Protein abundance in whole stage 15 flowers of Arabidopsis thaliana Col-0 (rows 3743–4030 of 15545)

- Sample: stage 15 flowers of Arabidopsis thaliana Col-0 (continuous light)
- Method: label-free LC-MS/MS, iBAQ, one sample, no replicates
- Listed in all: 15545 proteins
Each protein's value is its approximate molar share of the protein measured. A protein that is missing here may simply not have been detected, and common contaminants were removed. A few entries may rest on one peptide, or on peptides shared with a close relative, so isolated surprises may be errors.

3743. At5g18200, ADP-glucose phosphorylase | 35 ppm
3744. AT5G06260 | 35 ppm
3745. LQY1, Protein disulfide-isomerase LQY1, chloroplastic | 35 ppm
3746. At5g52970, Thylakoid lumenal 15.0 kDa protein 2, chloroplastic | 35 ppm
3747. SPP, Stromal processing peptidase, chloroplastic | 35 ppm
3748. TOC132, Translocase of chloroplast 132, chloroplastic | 35 ppm
3749. At3g26560, Probable pre-mRNA-splicing factor ATP-dependent RNA helicase DEAH5 | 35 ppm
3750. AT3G51610 | 35 ppm
3751. MSI5, WD-40 repeat-containing protein MSI5 | 35 ppm
3752. RS31, Serine/arginine-rich splicing factor RS31 | 35 ppm
3753. At1g70570, Anthranilate phosphoribosyltransferase | 35 ppm
3754. CHX19, Cation/H(+) antiporter 19 | 35 ppm
3755. XI-E, Myosin-11 | 35 ppm
3756. UGT84A3, UDP-glycosyltransferase 84A3 | 35 ppm
3757. UROS, Uroporphyrinogen-III synthase, chloroplastic | 35 ppm
3758. CRSP, CO(2)-response secreted protease | 35 ppm
3759. At3g52920, Uncharacterized protein At3g52920 | 35 ppm
3760. EGY2, Probable zinc metalloprotease EGY2, chloroplastic | 35 ppm
3761. LCR31, Defensin-like protein 153 | 35 ppm
3762. ADF12, Actin-depolymerizing factor 12 | 35 ppm
3763. At3g13060, YTH domain-containing family protein | 34 ppm
3764. At1g22280, Probable protein phosphatase 2C 9 | 34 ppm
3765. At4g11060, Single-stranded DNA-binding protein, mitochondrial | 34 ppm
3766. AL1, PHD finger protein ALFIN-LIKE 1 | 34 ppm
3767. AAE5, Probable acyl-activating enzyme 5, peroxisomal | 34 ppm
3768. NOP2A, 25S rRNA (cytosine-C(5))-methyltransferase NOP2A | 34 ppm
3769. PTC52, Protochlorophyllide-dependent translocon component 52, chloroplastic | 34 ppm
3770. At1g16210, Coiled-coil domain-containing protein | 34 ppm
3771. CPK21, Calcium-dependent protein kinase 21 | 34 ppm
3772. At3g57990, Uncharacterized protein | 34 ppm
3773. RPN9A, 26S proteasome non-ATPase regulatory subunit 13 homolog A | 34 ppm
3774. THA1, Low-specificity L-threonine aldolase 1 | 34 ppm
3775. CLASP, CLIP-associated protein | 34 ppm
3776. TH2, Bifunctional TH2 protein, mitochondrial | 34 ppm
3777. At4g00560, NAD(P)-binding Rossmann-fold superfamily protein | 34 ppm
3778. GGAT2, Glutamate--glyoxylate aminotransferase 2 | 34 ppm
3779. RBP47A, Polyadenylate-binding protein RBP47A | 34 ppm
3780. SQE5, Squalene epoxidase 5 | 34 ppm
3781. At1g35190, Fe2OG dioxygenase domain-containing protein | 34 ppm
3782. AHA2, ATPase 2, plasma membrane-type | 34 ppm
3783. SMC3, Structural maintenance of chromosomes protein 3 | 34 ppm
3784. LSF1, Phosphoglucan phosphatase LSF1, chloroplastic | 34 ppm
3785. At1g26450, Carbohydrate-binding X8 domain-containing protein | 34 ppm
3786. FPS2, Farnesyl pyrophosphate synthase 2 | 34 ppm
3787. At2g30720, Uncharacterized protein At2g30720 | 34 ppm
3788. CTN, Splicing factor Cactin | 34 ppm
3789. At4g34412, At4g34412 | 34 ppm
3790. ATJ15, Chaperone protein dnaJ 15 | 34 ppm
3791. At4g11790, Uncharacterized protein AT4g11790 | 34 ppm
3792. At3g07180, GPI transamidase component PIG-S-like protein | 34 ppm
3793. At5g44390, Berberine bridge enzyme-like 25 | 34 ppm
3794. EML3, Protein EMSY-LIKE 3 | 34 ppm
3795. At1g72020, TonB-dependent heme receptor A | 34 ppm
3796. At5g57040, VOC domain-containing protein | 34 ppm
3797. TOM20-3, Mitochondrial import receptor subunit TOM20-3 | 34 ppm
3798. HISN6A | 34 ppm
3799. PDP3, PWWP domain-containing protein 3 | 34 ppm
3800. At1g33810, Uncharacterized protein | 34 ppm
3801. CuAOzeta, Amine oxidase [copper-containing] zeta, peroxisomal | 34 ppm
3802. ATE1 | 34 ppm
3803. GNTI, Alpha-1,3-mannosyl-glycoprotein 2-beta-N-acetylglucosaminyltransferase | 34 ppm
3804. SBT4.1, Subtilisin-like protease SBT4.1 | 34 ppm
3805. EMB2769 | 34 ppm
3806. At2g15860, DUF7798 domain-containing protein | 34 ppm
3807. MOR1, Protein MOR1 | 34 ppm
3808. EXPB3, Expansin-B3 | 34 ppm
3809. At5g53070, Large ribosomal subunit protein bL9c | 34 ppm
3810. At3g20100, Uncharacterized protein | 34 ppm
3811. AT5G05480 | 34 ppm
3812. APK3, Adenylyl-sulfate kinase 3 | 34 ppm
3813. CSI1, Protein CELLULOSE SYNTHASE INTERACTIVE 1 | 34 ppm
3814. DEGP8, Protease Do-like 8, chloroplastic | 34 ppm
3815. OVA3, Glutamate--tRNA ligase, chloroplastic/mitochondrial | 34 ppm
3816. At5g53650, Transmembrane protein | 34 ppm
3817. CYP83B1, Cytochrome P450 83B1 | 34 ppm
3818. AHL11, AT-hook motif nuclear-localized protein 11 | 34 ppm
3819. PKL, CHD3-type chromatin-remodeling factor PICKLE | 34 ppm
3820. CTL1, Chitinase-like protein 1 | 34 ppm
3821. SMT3, 24-methylenesterol C-methyltransferase 3 | 34 ppm
3822. PFP-BETA2, Pyrophosphate--fructose 6-phosphate 1-phosphotransferase subunit beta 2 | 34 ppm
3823. GB1, Guanine nucleotide-binding protein subunit beta | 33 ppm
3824. ACA10, Calcium-transporting ATPase 10, plasma membrane-type | 33 ppm
3825. AT1G03220 | 33 ppm
3826. At1g36050, Uncharacterized protein At1g36050 | 33 ppm
3827. At2g30695, peptidylprolyl isomerase | 33 ppm
3828. At5g09390, OCRE domain-containing protein | 33 ppm
3829. TL20.3, Thylakoid lumenal protein TL20.3, chloroplastic | 33 ppm
3830. DGK7, Diacylglycerol kinase 7 | 33 ppm
3831. At4g26910, Dihydrolipoyllysine-residue succinyltransferase component of 2-oxoglutarate dehydrogenase complex 2, mitochondrial | 33 ppm
3832. ABH1, Nuclear cap-binding protein subunit 1 | 33 ppm
3833. At3g56120, tRNA (guanine(37)-N(1))-methyltransferase 1 | 33 ppm
3834. NOI4, Protein NOI4 | 33 ppm
3835. PUX10, Plant UBX domain-containing protein 10 | 33 ppm
3836. UGT71C4, Flavonol 3-O-glucosyltransferase UGT71C4 | 33 ppm
3837. RBP47C, Polyadenylate-binding protein RBP47C | 33 ppm
3838. UBP24, Ubiquitin carboxyl-terminal hydrolase 24 | 33 ppm
3839. MAP65-2, 65-kDa microtubule-associated protein 2 | 33 ppm
3840. UGT80A2, Sterol 3-beta-glucosyltransferase UGT80A2 | 33 ppm
3841. At4g26130, AT4g26130/F20B18_240 | 33 ppm
3842. RDM16, Protein RDM16 | 33 ppm
3843. At3g02770, Putative 4-hydroxy-4-methyl-2-oxoglutarate aldolase 1 | 33 ppm
3844. At3g15710, signal peptidase I | 33 ppm
3845. At5g63180, Probable pectate lyase 22 | 33 ppm
3846. At2g38840, Putative guanylate binding protein | 33 ppm
3847. UPL3, E3 ubiquitin-protein ligase UPL3 | 33 ppm
3848. BGAL1, Beta-galactosidase 1 | 33 ppm
3849. At3g10455, Plant self-incompatibility protein S1 family protein | 33 ppm
3850. CSU1, E3 ubiquitin-protein ligase CSU1 | 33 ppm
3851. DHNAT1, 1,4-dihydroxy-2-naphthoyl-CoA thioesterase 1 | 33 ppm
3852. YCF37 | 33 ppm
3853. STP12, Sugar transport protein 12 | 33 ppm
3854. PDIL5-3, Protein disulfide-isomerase 5-3 | 33 ppm
3855. At4g20150, Excitatory amino acid transporter | 33 ppm
3856. FDC2, Ferredoxin C 2, chloroplastic | 33 ppm
3857. At3g03590, DM2 domain-containing protein | 33 ppm
3858. PLA2-DELTA, Phospholipase A2-delta | 33 ppm
3859. At1g06690, Uncharacterized oxidoreductase At1g06690, chloroplastic | 33 ppm
3860. CpNIFS3, Probable L-cysteine desulfhydrase, chloroplastic | 33 ppm
3861. LSM6A, Sm-like protein LSM6A | 33 ppm
3862. At1g04040, At1g04040/F21M11_2 | 33 ppm
3863. At5g66550, Maf-like protein | 33 ppm
3864. AT5G62360 | 33 ppm
3865. LCR34, Putative defensin-like protein 142 | 33 ppm
3866. OTU5, OVARIAN TUMOR DOMAIN-containing deubiquitinating enzyme 5 | 33 ppm
3867. At5g58100, Transmembrane protein | 33 ppm
3868. At5g18920, CHCH domain-containing protein | 33 ppm
3869. LYSA1, Diaminopimelate decarboxylase 1, chloroplastic | 33 ppm
3870. At4g03200, Uncharacterized protein At4g03200 | 33 ppm
3871. At1g79390, (thale cress) hypothetical protein | 33 ppm
3872. At5g06830, CDK5RAP3 protein homolog | 33 ppm
3873. At2g31350, Hydroxyacylglutathione hydrolase 2, mitochondrial | 33 ppm
3874. SCRL27, Defensin-like protein 229 | 33 ppm
3875. ndhO, NAD(P)H-quinone oxidoreductase subunit O, chloroplastic | 33 ppm
3876. TBL40, Protein trichome birefringence-like 40 | 33 ppm
3877. At2g16710, Iron-sulfur assembly protein IscA-like 1, mitochondrial | 33 ppm
3878. ECA4, Calcium-transporting ATPase 4, endoplasmic reticulum-type | 33 ppm
3879. At1g54220, Dihydrolipoyllysine-residue acetyltransferase component 3 of pyruvate dehydrogenase complex, mitochondrial | 33 ppm
3880. EMB86, Alanine--tRNA ligase, chloroplastic/mitochondrial | 33 ppm
3881. At1g43910, AAA-ATPase At1g43910 | 33 ppm
3882. HCF101, Fe-S cluster assembly factor HCF101, chloroplastic | 33 ppm
3883. C/VIF1, Cell wall / vacuolar inhibitor of fructosidase 1 | 33 ppm
3884. AK1, Aspartokinase 1, chloroplastic | 33 ppm
3885. At1g07470, Uncharacterized protein | 32 ppm
3886. BHLH140, Transcription factor bHLH140 | 32 ppm
3887. At2g33590, CRL1 | 32 ppm
3888. UGT73B1, UDP-glycosyltransferase 73B1 | 32 ppm
3889. At2g38000, Chaperone protein dnaJ-like protein | 32 ppm
3890. PAT24, Protein S-acyltransferase 24 | 32 ppm
3891. AT1G42470 | 32 ppm
3892. HDA5, Histone deacetylase 5 | 32 ppm
3893. UBL5, Ubiquitin-like protein 5 | 32 ppm
3894. PES2, Phytyl ester synthase 2, chloroplastic | 32 ppm
3895. BOP1, Ribosome biogenesis protein BOP1 homolog | 32 ppm
3896. AT3G07750 | 32 ppm
3897. KAI2, Probable esterase KAI2 | 32 ppm
3898. DHAPRD, Glycerol-3-phosphate dehydrogenase [NAD(+)] 1, chloroplastic | 32 ppm
3899. NPF2.10, Protein NRT1/ PTR FAMILY 2.10 | 32 ppm
3900. GC6, Golgin candidate 6 | 32 ppm
3901. AT3G52660 | 32 ppm
3902. MBF1A, Multiprotein-bridging factor 1a | 32 ppm
3903. HEN2, DExH-box ATP-dependent RNA helicase DExH10 | 32 ppm
3904. At3g01590, glucose-6-phosphate 1-epimerase | 32 ppm
3905. FKBP20-2, Peptidyl-prolyl cis-trans isomerase FKBP20-2, chloroplastic | 32 ppm
3906. AT3G23570 | 32 ppm
3907. At4g35905, Protein preY, mitochondrial | 32 ppm
3908. LIS, U4/U6 small nuclear ribonucleoprotein PRP4-like protein | 32 ppm
3909. EMB2761, Threonine--tRNA ligase, chloroplastic/mitochondrial 2 | 32 ppm
3910. At4g04320, Malonyl-CoA decarboxylase family protein | 32 ppm
3911. FACE1, CAAX prenyl protease 1 homolog | 32 ppm
3912. At5g47570, NADH dehydrogenase [ubiquinone] 1 beta subcomplex subunit 8, mitochondrial | 32 ppm
3913. At1g02190, Protein CER1-like 1 | 32 ppm
3914. At4g22690, Putative cytochrome P450 protein | 32 ppm
3915. GGPPS1, Heterodimeric geranylgeranyl pyrophosphate synthase large subunit 1, chloroplastic | 32 ppm
3916. CBSCBSPB4 | 32 ppm
3917. FLAP1, FLUCTUATING-LIGHT-ACCLIMATION protein 1, chloroplastic | 32 ppm
3918. XXT1, Xyloglucan 6-xylosyltransferase 1 | 32 ppm
3919. At2g23820, 5'-deoxynucleotidase | 32 ppm
3920. RHON1, Rho-N domain-containing protein 1, chloroplastic | 32 ppm
3921. GT7, Putative glycosyltransferase 7 | 32 ppm
3922. At1g21350, At1g21350 | 32 ppm
3923. PLT5, Polyol transporter 5 | 32 ppm
3924. AMC1, Metacaspase-1 | 32 ppm
3925. FLXL3, Protein FLX-like 3 | 32 ppm
3926. NF-YB11, DNA polymerase II subunit B4 | 32 ppm
3927. LIG1, DNA ligase 1 | 32 ppm
3928. At3g18940, Uncharacterized protein At3g18940 | 32 ppm
3929. At3g13160, Small ribosomal subunit protein mS79 (rPPR3b) | 32 ppm
3930. ZFN1, Zinc finger CCCH domain-containing protein 33 | 32 ppm
3931. At3g59500, Integral membrane HRF1 family protein | 32 ppm
3932. EMB2247, Valine--tRNA ligase, chloroplastic/mitochondrial 2 | 32 ppm
3933. OPR2, 12-oxophytodienoate reductase 2 | 32 ppm
3934. CML50, Probable calcium-binding protein CML50 | 32 ppm
3935. CPFTSY, Cell division protein FtsY homolog, chloroplastic | 32 ppm
3936. VPS26A, Vacuolar protein sorting-associated protein 26A | 32 ppm
3937. CUL3A, Cullin-3A | 32 ppm
3938. AT1G11765 | 32 ppm
3939. At2g35410, Putative chloroplast RNA binding protein | 32 ppm
3940. GHS1 | 32 ppm
3941. At2g18990, Thioredoxin domain-containing protein 9 homolog | 32 ppm
3942. At3g08680, Probable inactive receptor kinase At3g08680 | 32 ppm
3943. At1g14820, AT1G14820 protein | 32 ppm
3944. IBR5, Protein-tyrosine-phosphatase IBR5 | 32 ppm
3945. MS3, 5-methyltetrahydropteroyltriglutamate--homocysteine methyltransferase 3, chloroplastic | 32 ppm
3946. MNS1, Mannosyl-oligosaccharide 1,2-alpha-mannosidase MNS1 | 32 ppm
3947. PDPK1, 3-phosphoinositide-dependent protein kinase 1 | 32 ppm
3948. UGT74E2, UDP-glycosyltransferase 74E2 | 32 ppm
3949. At1g51560, CREG-like beta-barrel domain-containing protein | 32 ppm
3950. IPI:F1 | 32 ppm
3951. RTNLB6, Reticulon-like protein B6 | 32 ppm
3952. At4g13350, Uncharacterized protein AT4g13350 | 32 ppm
3953. RH52, DEAD-box ATP-dependent RNA helicase 52 | 32 ppm
3954. BGAL15, Beta-galactosidase 15 | 32 ppm
3955. At1g21480, Exostosin family protein | 32 ppm
3956. OMR1, Threonine dehydratase biosynthetic, chloroplastic | 32 ppm
3957. At1g23130, At1g23130/T26J12_10 | 32 ppm
3958. PNSL1, Photosynthetic NDH subunit of lumenal location 1, chloroplastic | 32 ppm
3959. CYTB5-C, Cytochrome B5 isoform C | 32 ppm
3960. At2g16630, Uncharacterized protein At2g16630 | 32 ppm
3961. PFD4, Prefoldin subunit 4 | 31 ppm
3962. UGT72C1, UDP-glycosyltransferase 72C1 | 31 ppm
3963. ARL8B, ADP-ribosylation factor-like protein 8b | 31 ppm
3964. PDLP3, Plasmodesmata-located protein 3 | 31 ppm
3965. CLPR2, ATP-dependent Clp protease proteolytic subunit-related protein 2, chloroplastic | 31 ppm
3966. AT3G61540 | 31 ppm
3967. TMN2, Transmembrane 9 superfamily member 2 | 31 ppm
3968. GSTZ1, Glutathione S-transferase Z1 | 31 ppm
3969. PFK1, ATP-dependent 6-phosphofructokinase 1 | 31 ppm
3970. At3g06410, Zinc finger CCCH domain-containing protein 34 | 31 ppm
3971. IQD28, Protein IQ-DOMAIN 28 | 31 ppm
3972. MVD2, Diphosphomevalonate decarboxylase MVD2, peroxisomal | 31 ppm
3973. At2g38580, Mitochondrial ATP synthase D chain-related protein | 31 ppm
3974. At2g20330, At2g20330/F11A3.12 | 31 ppm
3975. XTH19, Xyloglucan endotransglucosylase/hydrolase protein 19 | 31 ppm
3976. PFD3, Prefoldin subunit 3 | 31 ppm
3977. GGT1, Glutathione hydrolase 1 | 31 ppm
3978. SSL4, Protein STRICTOSIDINE SYNTHASE-LIKE 4 | 31 ppm
3979. DRP3B, Dynamin-related protein 3B | 31 ppm
3980. APUM24, Pumilio homolog 24 | 31 ppm
3981. At1g54790, GDSL esterase/lipase At1g54790 | 31 ppm
3982. TPC1, Two pore calcium channel protein 1 | 31 ppm
3983. QPT, Nicotinate-nucleotide pyrophosphorylase [carboxylating], chloroplastic | 31 ppm
3984. NUDT14, Nudix hydrolase 14, chloroplastic | 31 ppm
3985. At3g03330, AT3g03330/T21P5_25 | 31 ppm
3986. B''DELTA, Probable serine/threonine protein phosphatase 2A regulatory subunit B''delta | 31 ppm
3987. POLA2 | 31 ppm
3988. At1g24350, AT1G24350 protein | 31 ppm
3989. NF-YC11 | 31 ppm
3990. GSTL2, Glutathione S-transferase L2, chloroplastic | 31 ppm
3991. At5g59730, Exocyst subunit Exo70 family protein | 31 ppm
3992. At4g02655, Transmembrane protein | 31 ppm
3993. ENODL12, Early nodulin-like protein 12 | 31 ppm
3994. GSTU16, Glutathione S-transferase U16 | 31 ppm
3995. At4g23500, Pectin lyase-like superfamily protein | 31 ppm
3996. At2g01410, NHL domain-containing protein | 31 ppm
3997. HPAT1, Hydroxyproline O-arabinosyltransferase 1 | 31 ppm
3998. At2g34560, (thale cress) hypothetical protein | 31 ppm
3999. UGT78D2, Flavonol 3-O-glucosyltransferase | 31 ppm
4000. MIA40, Mitochondrial intermembrane space import and assembly protein 40 homolog | 31 ppm
4001. VAC14, Protein VAC14 homolog | 31 ppm
4002. P4H3, Probable prolyl 4-hydroxylase 3 | 31 ppm
4003. IPK, Isopentenyl phosphate kinase | 31 ppm
4004. At5g56900, Zinc finger CCCH domain-containing protein 64 | 31 ppm
4005. HGL1 | 31 ppm
4006. PER21, Peroxidase 21 | 31 ppm
4007. BGLU31, Beta-glucosidase 31 | 31 ppm
4008. PBC2, Proteasome subunit beta type-3-B | 31 ppm
4009. NRPB8A, DNA-directed RNA polymerases II and V subunit 8A | 31 ppm
4010. TBL38 | 31 ppm
4011. CUTA, Protein CutA, chloroplastic | 31 ppm
4012. MKK5, Mitogen-activated protein kinase kinase 5 | 31 ppm
4013. RABE1A, Ras-related protein RABE1a | 31 ppm
4014. At3g20680, (thale cress) hypothetical protein | 31 ppm
4015. At5g64380, fructose-bisphosphatase | 31 ppm
4016. SAT3, Serine acetyltransferase 3, mitochondrial | 31 ppm
4017. VHA-a1, V-type proton ATPase subunit a1 | 31 ppm
4018. TRX9, Thioredoxin H9 | 31 ppm
4019. ACER, Alkaline ceramidase | 31 ppm
4020. AT5G08450 | 31 ppm
4021. TOL3, TOM1-like protein 3 | 30 ppm
4022. SCPL8, Serine carboxypeptidase-like 8 | 30 ppm
4023. HIPP07, Heavy metal-associated isoprenylated plant protein 7 | 30 ppm
4024. PYRB, Aspartate carbamoyltransferase, chloroplastic | 30 ppm
4025. NSP1, Thiohydroximate-O-sulfate sulfur/sulfate-lyase (nitrile-forming) NSP1 | 30 ppm
4026. RPL3B, Large ribosomal subunit protein uL3m | 30 ppm
4027. GRXC1, Glutaredoxin-C1 | 30 ppm
4028. AP3BA, AP3-complex subunit beta-A | 30 ppm
4029. UCH2, Ubiquitin carboxyl-terminal hydrolase 2 | 30 ppm
4030. At5g49980, Transport inhibitor response 1-like protein | 30 ppm